# Flavonoids in flowers compared with roots of Hemerocallis citrina

Flowers, the edible part of the daylily Hemerocallis citrina, were compared with roots from the same field-grown plants of the cultivar Datonghuanghua. Tissue from fifteen plants was pooled per organ, freeze-dried, extracted with aqueous methanol and profiled by widely targeted LC-MS/MS for flavonoids.

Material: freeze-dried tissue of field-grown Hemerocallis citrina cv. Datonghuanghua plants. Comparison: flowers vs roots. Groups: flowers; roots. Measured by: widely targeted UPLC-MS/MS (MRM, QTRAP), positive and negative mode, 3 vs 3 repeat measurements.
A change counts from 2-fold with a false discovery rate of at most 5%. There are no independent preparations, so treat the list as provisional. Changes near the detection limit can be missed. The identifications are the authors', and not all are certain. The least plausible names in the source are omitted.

Of 12 compounds tested, 8 were higher and none lower in “flowers” than in “roots”.

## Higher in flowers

| metabolite | factor | same direction in | q |
| --- | --- | --- | --- |
| Luteolin 7-glucoside | 860-fold | 3/3 | 0.0004 |
| Kaempferol | 150-fold | 3/3 | 0.0004 |
| Isorhamnetin | 66-fold | 3/3 | 0.0005 |
| Isoquercitrin (tentative) | 46-fold | 3/3 | 0.0003 |
| Quercitrin | 13-fold | 3/3 | 0.002 |
| Quercetin | 7.9-fold | 3/3 | 0.002 |

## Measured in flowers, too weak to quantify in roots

| metabolite | replicates detected |
| --- | --- |
| Kaempferol 3-O-rutinoside | 3/3 |
| Isoorientin | 3/3 |

Luteolin 7-glucoside shows the largest excess in flowers, followed by kaempferol, with kaempferol 3-O-rutinoside and isoorientin not detected in roots. The comparison rests on one pooled harvest per organ; the three replicates are repeat extractions of it, so they are technical, not biological, replicates.